== N6-(1-Carboxyethyl)lysine ==

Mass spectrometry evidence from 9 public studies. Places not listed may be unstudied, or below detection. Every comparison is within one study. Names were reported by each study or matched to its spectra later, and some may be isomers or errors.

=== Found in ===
- urine (Homo sapiens) | 4 studies
- feces (Homo sapiens) | 3 studies
- feces (Felis catus) | 1 study
- blood plasma (Mus musculus) | 1 study
- feces (Mus musculus) | 1 study